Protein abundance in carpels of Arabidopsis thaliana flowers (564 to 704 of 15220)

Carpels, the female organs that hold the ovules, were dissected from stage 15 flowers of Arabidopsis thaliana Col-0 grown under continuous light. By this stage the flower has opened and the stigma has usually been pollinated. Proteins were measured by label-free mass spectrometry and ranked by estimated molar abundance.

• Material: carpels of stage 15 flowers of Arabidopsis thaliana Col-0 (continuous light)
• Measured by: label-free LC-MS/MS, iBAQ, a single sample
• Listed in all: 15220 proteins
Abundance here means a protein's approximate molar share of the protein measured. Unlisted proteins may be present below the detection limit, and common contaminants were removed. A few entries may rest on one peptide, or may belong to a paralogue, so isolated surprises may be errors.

{"rank": 564, "gene": "SBT1.4", "accession": "Q9LVJ1", "protein_name": "Subtilisin-like protease SBT1.4", "share (ppm)": 350}
{"rank": 565, "gene": "IIL1", "accession": "Q94AR8", "protein_name": "3-isopropylmalate dehydratase large subunit, chloroplastic", "share (ppm)": 350}
{"rank": 566, "gene": "MOD1", "accession": "Q9SLA8", "protein_name": "Enoyl-[acyl-carrier-protein] reductase [NADH], chloroplastic", "share (ppm)": 350}
{"rank": 567, "gene": "CBR2", "accession": "P83291", "protein_name": "NADH-cytochrome b5 reductase-like protein", "share (ppm)": 350}
{"rank": 568, "gene": "MAP65-1", "accession": "Q9FLP0", "protein_name": "65-kDa microtubule-associated protein 1", "share (ppm)": 350}
{"rank": 569, "gene": "At5g05010", "accession": "Q93Y22", "protein_name": "Coatomer subunit delta", "share (ppm)": 350}
{"rank": 570, "gene": "GPX6", "accession": "O48646", "protein_name": "Probable phospholipid hydroperoxide glutathione peroxidase 6, mitochondrial", "share (ppm)": 350}
{"rank": 571, "gene": "VHA-G1", "accession": "O82628", "protein_name": "V-type proton ATPase subunit G1", "share (ppm)": 350}
{"rank": 572, "gene": "DAPF", "accession": "Q9LFG2", "protein_name": "Diaminopimelate epimerase, chloroplastic", "share (ppm)": 350}
{"rank": 573, "gene": "RHM2", "accession": "Q9LPG6", "protein_name": "Trifunctional UDP-glucose 4,6-dehydratase/UDP-4-keto-6-deoxy-D-glucose 3,5-epimerase/UDP-4-keto-L-rhamnose-reductase RHM2", "share (ppm)": 340}
{"rank": 574, "gene": "CCT5", "accession": "O04450", "protein_name": "T-complex protein 1 subunit epsilon", "share (ppm)": 340}
{"rank": 575, "gene": "At2g45640", "accession": "O64644", "protein_name": "Histone deacetylase complex subunit SAP18", "share (ppm)": 340}
{"rank": 576, "gene": "QCR6-1", "accession": "Q0WWE3", "protein_name": "Cytochrome b-c1 complex subunit 6-1, mitochondrial", "share (ppm)": 340}
{"rank": 577, "gene": "SEC13B", "accession": "O64740", "protein_name": "Protein transport protein SEC13 homolog B", "share (ppm)": 340}
{"rank": 578, "gene": "MSBP1", "accession": "Q9XFM6", "protein_name": "Membrane steroid-binding protein 1", "share (ppm)": 340}
{"rank": 579, "gene": "THRRS", "accession": "O04630", "protein_name": "Threonine--tRNA ligase, mitochondrial 1", "share (ppm)": 340}
{"rank": 580, "gene": "At4g00585", "accession": "AT4G00585", "protein_name": "Transmembrane protein", "share (ppm)": 340}
{"rank": 581, "gene": "CARA", "accession": "Q9LVW7", "protein_name": "Carbamoyl phosphate synthase small chain, chloroplastic", "share (ppm)": 340}
{"rank": 582, "gene": "PGM1", "accession": "O04499", "protein_name": "2,3-bisphosphoglycerate-independent phosphoglycerate mutase 1", "share (ppm)": 340}
{"rank": 583, "gene": "GAMMACAL1", "accession": "Q9FMV1", "protein_name": "Gamma carbonic anhydrase-like 1, mitochondrial", "share (ppm)": 340}
{"rank": 584, "gene": "Y14", "accession": "F4I9J7", "protein_name": "RNA-binding protein Y14", "share (ppm)": 340}
{"rank": 585, "gene": "CEL1", "accession": "Q9CAC1", "protein_name": "Endoglucanase 8", "share (ppm)": 340}
{"rank": 586, "gene": "KCR1", "accession": "Q8L9C4", "protein_name": "Very-long-chain 3-oxoacyl-CoA reductase 1", "share (ppm)": 340}
{"rank": 587, "gene": "At3g49470", "accession": "Q94JX9", "protein_name": "Nascent polypeptide-associated complex subunit alpha-like protein 2", "share (ppm)": 340}
{"rank": 588, "gene": "GDI1", "accession": "Q96254", "protein_name": "Guanosine nucleotide diphosphate dissociation inhibitor 1", "share (ppm)": 340}
{"rank": 589, "gene": "LYSA2", "accession": "Q94A94", "protein_name": "Diaminopimelate decarboxylase 2, chloroplastic", "share (ppm)": 340}
{"rank": 590, "gene": "PFP-BETA1", "accession": "Q8W4M5", "protein_name": "Pyrophosphate--fructose 6-phosphate 1-phosphotransferase subunit beta 1", "share (ppm)": 340}
{"rank": 591, "gene": "THFS", "accession": "Q9SPK5", "protein_name": "Formate--tetrahydrofolate ligase", "share (ppm)": 340}
{"rank": 592, "gene": "MPA1", "accession": "Q8H0S9", "protein_name": "Puromycin-sensitive aminopeptidase", "share (ppm)": 340}
{"rank": 593, "gene": "At1g09640", "accession": "O04487", "protein_name": "Probable elongation factor 1-gamma 1", "share (ppm)": 340}
{"rank": 594, "gene": "SDH2-1", "accession": "Q8LBZ7", "protein_name": "Succinate dehydrogenase [ubiquinone] iron-sulfur subunit 1, mitochondrial", "share (ppm)": 340}
{"rank": 595, "gene": "LHCB3", "accession": "Q9S7M0", "protein_name": "Chlorophyll a-b binding protein 3, chloroplastic", "share (ppm)": 340}
{"rank": 596, "gene": "TIR", "accession": "Q9SSN3", "protein_name": "Toll/interleukin-1 receptor-like protein", "share (ppm)": 340}
{"rank": 597, "gene": "At1g07750", "accession": "AT1G07750", "protein_name": "AT1G07750 protein", "share (ppm)": 340}
{"rank": 598, "gene": "LTPG31", "accession": "Q8VYI9", "protein_name": "Non-specific lipid transfer protein GPI-anchored 31", "share (ppm)": 340}
{"rank": 599, "gene": "AAC2", "accession": "P40941", "protein_name": "ADP,ATP carrier protein 2, mitochondrial", "share (ppm)": 330}
{"rank": 600, "gene": "RPL18B", "accession": "P42791", "protein_name": "Large ribosomal subunit protein eL18y", "share (ppm)": 330}
{"rank": 601, "gene": "At5g58330", "accession": "Q8H1E2", "protein_name": "Malate dehydrogenase [NADP], chloroplastic", "share (ppm)": 330}
{"rank": 602, "gene": "RPS3AA", "accession": "Q9CAV0", "protein_name": "Small ribosomal subunit protein eS1z", "share (ppm)": 330}
{"rank": 603, "gene": "At3g22845", "accession": "Q9LIL4", "protein_name": "Transmembrane emp24 domain-containing protein p24beta3", "share (ppm)": 330}
{"rank": 604, "gene": "NAP1;1", "accession": "Q9SZI2", "protein_name": "Nucleosome assembly protein 1;1", "share (ppm)": 330}
{"rank": 605, "gene": "RPS19C", "accession": "Q9FNP8", "protein_name": "Small ribosomal subunit protein eS19x", "share (ppm)": 330}
{"rank": 606, "gene": "PBC1", "accession": "Q9XI05", "protein_name": "Proteasome subunit beta type-3-A", "share (ppm)": 330}
{"rank": 607, "gene": "atpF", "accession": "P56759", "protein_name": "ATP synthase subunit b, chloroplastic", "share (ppm)": 330}
{"rank": 608, "gene": "At4g22670", "accession": "Q93YR3", "protein_name": "FAM10 family protein At4g22670", "share (ppm)": 330}
{"rank": 609, "gene": "MSI4", "accession": "O22607", "protein_name": "WD-40 repeat-containing protein MSI4", "share (ppm)": 330}
{"rank": 610, "gene": "APG", "accession": "Q9LU14", "protein_name": "GDSL esterase/lipase APG", "share (ppm)": 330}
{"rank": 611, "gene": "RPN6", "accession": "Q9LP45", "protein_name": "26S proteasome non-ATPase regulatory subunit 11 homolog", "share (ppm)": 330}
{"rank": 612, "gene": "At5g14910", "accession": "AT5G14910", "protein_name": "AT5g14910/F2G14_30", "share (ppm)": 330}
{"rank": 613, "gene": "At4g29680", "accession": "AT4G29680", "protein_name": "Alkaline-phosphatase-like family protein", "share (ppm)": 330}
{"rank": 614, "gene": "APF2", "accession": "Q9LNJ3", "protein_name": "Aspartyl protease family protein 2", "share (ppm)": 330}
{"rank": 615, "gene": "EMB1467", "accession": "Q9FGI6", "protein_name": "NADH dehydrogenase [ubiquinone] iron-sulfur protein 1, mitochondrial", "share (ppm)": 330}
{"rank": 616, "gene": "CYP19-3", "accession": "Q38867", "protein_name": "Peptidyl-prolyl cis-trans isomerase CYP19-3", "share (ppm)": 330}
{"rank": 617, "gene": "GRF7", "accession": "Q96300", "protein_name": "14-3-3-like protein GF14 nu", "share (ppm)": 330}
{"rank": 618, "gene": "LRX3", "accession": "Q9T0K5", "protein_name": "Leucine-rich repeat extensin-like protein 3", "share (ppm)": 330}
{"rank": 619, "gene": "GSTU19", "accession": "Q9ZRW8", "protein_name": "Glutathione S-transferase U19", "share (ppm)": 330}
{"rank": 620, "gene": "At1g20050", "accession": "O48962", "protein_name": "Probable 3-beta-hydroxysteroid-Delta(8),Delta(7)-isomerase", "share (ppm)": 330}
{"rank": 621, "gene": "ALY2", "accession": "Q8L719", "protein_name": "THO complex subunit 4B", "share (ppm)": 330}
{"rank": 622, "gene": "CYC1-1", "accession": "Q9LK29", "protein_name": "Cytochrome c1 1, heme protein, mitochondrial", "share (ppm)": 330}
{"rank": 623, "gene": "At1g23190", "accession": "O49299", "protein_name": "Probable phosphoglucomutase, cytoplasmic 1", "share (ppm)": 320}
{"rank": 624, "gene": "At4g02290", "accession": "O81416", "protein_name": "Endoglucanase 17", "share (ppm)": 320}
{"rank": 625, "gene": "At3g24170", "accession": "P48641", "protein_name": "Glutathione reductase, cytosolic", "share (ppm)": 320}
{"rank": 626, "gene": "AT1G70770", "accession": "AT1G70770", "protein_name": "", "share (ppm)": 320}
{"rank": 627, "gene": "At5g42100", "accession": "Q9FHX5", "protein_name": "Glucan endo-1,3-beta-glucosidase 10", "share (ppm)": 320}
{"rank": 628, "gene": "SFGH", "accession": "Q8LAS8", "protein_name": "S-formylglutathione hydrolase", "share (ppm)": 320}
{"rank": 629, "gene": "PAF1", "accession": "P34066", "protein_name": "Proteasome subunit alpha type-1-A", "share (ppm)": 320}
{"rank": 630, "gene": "FD3", "accession": "Q9ZQG8", "protein_name": "Ferredoxin-3, chloroplastic", "share (ppm)": 320}
{"rank": 631, "gene": "At5g45670", "accession": "Q9FK75", "protein_name": "GDSL esterase/lipase At5g45670", "share (ppm)": 320}
{"rank": 632, "gene": "PDIL2-3", "accession": "O48773", "protein_name": "Protein disulfide-isomerase 2-3", "share (ppm)": 320}
{"rank": 633, "gene": "RPS7B", "accession": "Q9M885", "protein_name": "Small ribosomal subunit protein eS7y", "share (ppm)": 320}
{"rank": 634, "gene": "TMN9", "accession": "Q9C5N2", "protein_name": "Transmembrane 9 superfamily member 9", "share (ppm)": 320}
{"rank": 635, "gene": "PAB4", "accession": "O22173", "protein_name": "Polyadenylate-binding protein 4", "share (ppm)": 320}
{"rank": 636, "gene": "LHCB4.1", "accession": "Q07473", "protein_name": "Chlorophyll a-b binding protein CP29.1, chloroplastic", "share (ppm)": 320}
{"rank": 637, "gene": "RPT4A", "accession": "Q9SEI3", "protein_name": "26S proteasome regulatory subunit 10B homolog A", "share (ppm)": 320}
{"rank": 638, "gene": "SCPL35", "accession": "Q9LEY1", "protein_name": "Serine carboxypeptidase-like 35", "share (ppm)": 320}
{"rank": 639, "gene": "FER4", "accession": "Q9S756", "protein_name": "Ferritin-4, chloroplastic", "share (ppm)": 320}
{"rank": 640, "gene": "NRS/ER", "accession": "Q9LQ04", "protein_name": "Bifunctional dTDP-4-dehydrorhamnose 3,5-epimerase/dTDP-4-dehydrorhamnose reductase", "share (ppm)": 320}
{"rank": 641, "gene": "POP2", "accession": "Q94CE5", "protein_name": "Gamma-aminobutyrate transaminase POP2, mitochondrial", "share (ppm)": 310}
{"rank": 642, "gene": "FBA3", "accession": "Q9ZU52", "protein_name": "Fructose-bisphosphate aldolase 3, chloroplastic", "share (ppm)": 310}
{"rank": 643, "gene": "At2g04520", "accession": "AT2G04520", "protein_name": "Eukaryotic translation initiation factor 4C", "share (ppm)": 310}
{"rank": 644, "gene": "TIF3A1", "accession": "Q9LD55", "protein_name": "Eukaryotic translation initiation factor 3 subunit A", "share (ppm)": 310}
{"rank": 645, "gene": "At5g01650", "accession": "AT5G01650", "protein_name": "Tautomerase/MIF superfamily protein", "share (ppm)": 310}
{"rank": 646, "gene": "RPL24B", "accession": "P38666", "protein_name": "Large ribosomal subunit protein eL24y", "share (ppm)": 310}
{"rank": 647, "gene": "RPN1A", "accession": "Q9SIV2", "protein_name": "26S proteasome non-ATPase regulatory subunit 2 homolog A", "share (ppm)": 310}
{"rank": 648, "gene": "At5g08180", "accession": "Q9LEY9", "protein_name": "H/ACA ribonucleoprotein complex subunit 2-like protein", "share (ppm)": 310}
{"rank": 649, "gene": "RPS12C", "accession": "Q9SKZ3", "protein_name": "Small ribosomal subunit protein eS12y", "share (ppm)": 310}
{"rank": 650, "gene": "TIF3E1", "accession": "Q9C5Z3", "protein_name": "Eukaryotic translation initiation factor 3 subunit E", "share (ppm)": 310}
{"rank": 651, "gene": "TS1", "accession": "Q9S7B5", "protein_name": "Threonine synthase 1, chloroplastic", "share (ppm)": 310}
{"rank": 652, "gene": "At5g27470", "accession": "Q39230", "protein_name": "Serine--tRNA ligase, cytoplasmic", "share (ppm)": 310}
{"rank": 653, "gene": "At1g33590", "accession": "AT1G33590", "protein_name": "Leucine-rich repeat (LRR) family protein", "share (ppm)": 310}
{"rank": 654, "gene": "SMT2", "accession": "Q39227", "protein_name": "24-methylenesterol C-methyltransferase 2", "share (ppm)": 310}
{"rank": 655, "gene": "PPME1", "accession": "Q84WM7", "protein_name": "Pectinesterase PPME1", "share (ppm)": 310}
{"rank": 656, "gene": "TIF3C1", "accession": "O49160", "protein_name": "Eukaryotic translation initiation factor 3 subunit C", "share (ppm)": 310}
{"rank": 657, "gene": "CYSC1", "accession": "Q9S757", "protein_name": "Bifunctional L-3-cyanoalanine synthase/cysteine synthase C1, mitochondrial", "share (ppm)": 310}
{"rank": 658, "gene": "UCR1-1", "accession": "Q94JS0", "protein_name": "Cytochrome b-c1 complex subunit Rieske-1, mitochondrial", "share (ppm)": 310}
{"rank": 659, "gene": "UBC36", "accession": "Q9FZ48", "protein_name": "Ubiquitin-conjugating enzyme E2 36", "share (ppm)": 310}
{"rank": 660, "gene": "CYS4", "accession": "Q84WT8", "protein_name": "Cysteine proteinase inhibitor 4", "share (ppm)": 310}
{"rank": 661, "gene": "AT5G46020", "accession": "AT5G46020", "protein_name": "", "share (ppm)": 310}
{"rank": 662, "gene": "At1g15270", "accession": "AT1G15270", "protein_name": "Uncharacterized protein At1g15270", "share (ppm)": 310}
{"rank": 663, "gene": "SBT3.13", "accession": "Q8GUK4", "protein_name": "Subtilisin-like protease SBT3.13", "share (ppm)": 300}
{"rank": 664, "gene": "CCH", "accession": "O82089", "protein_name": "Copper transport protein CCH", "share (ppm)": 300}
{"rank": 665, "gene": "At1g06760", "accession": "P26568", "protein_name": "Histone H1.1", "share (ppm)": 300}
{"rank": 666, "gene": "At4g02580", "accession": "O22769", "protein_name": "NADH dehydrogenase [ubiquinone] flavoprotein 2, mitochondrial", "share (ppm)": 300}
{"rank": 667, "gene": "RH11", "accession": "Q8LA13", "protein_name": "DEAD-box ATP-dependent RNA helicase 11", "share (ppm)": 300}
{"rank": 668, "gene": "At3g62120", "accession": "Q9M1R2", "protein_name": "Proline--tRNA ligase, cytoplasmic", "share (ppm)": 300}
{"rank": 669, "gene": "GLX2-2", "accession": "O24496", "protein_name": "Hydroxyacylglutathione hydrolase cytoplasmic", "share (ppm)": 300}
{"rank": 670, "gene": "SCPL49", "accession": "P32826", "protein_name": "Serine carboxypeptidase-like 49", "share (ppm)": 300}
{"rank": 671, "gene": "NTF2B", "accession": "Q9C7F5", "protein_name": "Nuclear transport factor 2B", "share (ppm)": 300}
{"rank": 672, "gene": "PRXQ", "accession": "Q9LU86", "protein_name": "Peroxiredoxin Q, chloroplastic", "share (ppm)": 300}
{"rank": 673, "gene": "TMN12", "accession": "F4JRE0", "protein_name": "Transmembrane 9 superfamily member 12", "share (ppm)": 300}
{"rank": 674, "gene": "At3g26140", "accession": "AT3G26140", "protein_name": "Cellulase (Glycosyl hydrolase family 5) protein", "share (ppm)": 300}
{"rank": 675, "gene": "NAD7", "accession": "P93306", "protein_name": "NADH dehydrogenase [ubiquinone] iron-sulfur protein 2", "share (ppm)": 300}
{"rank": 676, "gene": "UBA1", "accession": "P93028", "protein_name": "Ubiquitin-activating enzyme E1 1", "share (ppm)": 300}
{"rank": 677, "gene": "At3g62790", "accession": "Q9LZI6", "protein_name": "NADH dehydrogenase [ubiquinone] iron-sulfur protein 5-B", "share (ppm)": 300}
{"rank": 678, "gene": "TUBB7", "accession": "P29515", "protein_name": "Tubulin beta-7 chain", "share (ppm)": 300}
{"rank": 679, "gene": "WPP2", "accession": "Q9C500", "protein_name": "WPP domain-containing protein 2", "share (ppm)": 300}
{"rank": 680, "gene": "PRF5", "accession": "Q38905", "protein_name": "Profilin-5", "share (ppm)": 300}
{"rank": 681, "gene": "FLS1", "accession": "Q96330", "protein_name": "Flavonol synthase/flavanone 3-hydroxylase", "share (ppm)": 300}
{"rank": 682, "gene": "GDPDL5", "accession": "F4JEQ1", "protein_name": "Glycerophosphodiester phosphodiesterase GDPDL5", "share (ppm)": 300}
{"rank": 683, "gene": "RPN12A", "accession": "Q9SGW3", "protein_name": "26S proteasome non-ATPase regulatory subunit 8 homolog A", "share (ppm)": 300}
{"rank": 684, "gene": "CUT1", "accession": "Q9XF43", "protein_name": "3-ketoacyl-CoA synthase 6", "share (ppm)": 300}
{"rank": 685, "gene": "At3g03100", "accession": "Q9M9M9", "protein_name": "Probable NADH dehydrogenase [ubiquinone] 1 alpha subcomplex subunit 12", "share (ppm)": 300}
{"rank": 686, "gene": "SUS1", "accession": "P49040", "protein_name": "Sucrose synthase 1", "share (ppm)": 300}
{"rank": 687, "gene": "HP30-2", "accession": "Q9FLT9", "protein_name": "Chloroplastic import inner membrane translocase subunit HP30-2", "share (ppm)": 300}
{"rank": 688, "gene": "RPN3A", "accession": "Q9LNU4", "protein_name": "26S proteasome non-ATPase regulatory subunit 3 homolog A", "share (ppm)": 300}
{"rank": 689, "gene": "PIP1.4", "accession": "Q39196", "protein_name": "Probable aquaporin PIP1-4", "share (ppm)": 300}
{"rank": 690, "gene": "RABC1", "accession": "O23657", "protein_name": "Ras-related protein RABC1", "share (ppm)": 300}
{"rank": 691, "gene": "FER1", "accession": "Q39101", "protein_name": "Ferritin-1, chloroplastic", "share (ppm)": 300}
{"rank": 692, "gene": "OASB", "accession": "P47999", "protein_name": "Cysteine synthase, chloroplastic/chromoplastic", "share (ppm)": 300}
{"rank": 693, "gene": "RPL9", "accession": "P25864", "protein_name": "Large ribosomal subunit protein bL9c", "share (ppm)": 300}
{"rank": 694, "gene": "LPD2", "accession": "F4JLP5", "protein_name": "Dihydrolipoyl dehydrogenase 2, chloroplastic", "share (ppm)": 300}
{"rank": 695, "gene": "At1g65150", "accession": "AT1G65150", "protein_name": "T23K8.6", "share (ppm)": 290}
{"rank": 696, "gene": "At4g18970", "accession": "Q93YW8", "protein_name": "GDSL esterase/lipase At4g18970", "share (ppm)": 290}
{"rank": 697, "gene": "At4g38220", "accession": "AT4G38220", "protein_name": "N-acyl-aliphatic-L-amino acid amidohydrolase", "share (ppm)": 290}
{"rank": 698, "gene": "At3g17940", "accession": "AT3G17940", "protein_name": "Aldose 1-epimerase", "share (ppm)": 290}
{"rank": 699, "gene": "CBF5", "accession": "Q9LD90", "protein_name": "H/ACA ribonucleoprotein complex subunit 4", "share (ppm)": 290}
{"rank": 700, "gene": "RPN10", "accession": "P55034", "protein_name": "26S proteasome non-ATPase regulatory subunit 4 homolog", "share (ppm)": 290}
{"rank": 701, "gene": "UMK3", "accession": "O04905", "protein_name": "UMP-CMP kinase 3", "share (ppm)": 290}
{"rank": 702, "gene": "At1g10590", "accession": "AT1G10590", "protein_name": "At1g10590/F20B24_1", "share (ppm)": 290}
{"rank": 703, "gene": "PATL4", "accession": "Q94C59", "protein_name": "Patellin-4", "share (ppm)": 290}
{"rank": 704, "gene": "LSM3B", "accession": "Q9C6K5", "protein_name": "Sm-like protein LSM3B", "share (ppm)": 290}